**Intracellular metabolites of parental Lactiplantibacillus plantarum in chemically defined medium**

Cells of wild-type Lactiplantibacillus plantarum were grown in a chemically defined medium with added amino acids and collected at mid-exponential phase on filters. They were washed with buffer to remove extracellular compounds, then extracted in hot methanol–water and analysed by gas chromatography–mass spectrometry. This strain is the parent of isolates that were co-evolved with a riboflavin-requiring yeast to increase riboflavin secretion.

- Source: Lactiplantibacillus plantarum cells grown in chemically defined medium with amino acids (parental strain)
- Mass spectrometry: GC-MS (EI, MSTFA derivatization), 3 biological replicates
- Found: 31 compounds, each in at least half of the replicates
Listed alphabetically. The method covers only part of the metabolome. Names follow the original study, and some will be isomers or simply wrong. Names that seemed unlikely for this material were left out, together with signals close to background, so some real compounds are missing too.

- 2-Hydroxyglutaric acid
- 2-Oxoglutaric acid
- Adenine
- Alanine
- Arginine
- Asparagine
- Aspartic acid
- Citric acid
- Cysteine
- Fumaric acid
- Glutamic acid
- Glutamine
- Glycine
- Histidine
- Isoleucine
- Lactic acid
- Leucine
- Lysine
- Malic acid
- Methionine
- Phenylalanine
- Proline
- Pyruvic acid
- Ribose 5-phosphate
- Serine
- Succinic acid
- Threonine
- Tryptophan
- Tyrosine
- Uracil
- Valine

The panel spans free amino acids, glycolytic and tricarboxylic acid cycle intermediates, and the pentose phosphate pathway intermediate ribose 5-phosphate. Ribose 5-phosphate feeds the purine synthesis that supplies GTP, one of the two starting substrates for riboflavin synthesis.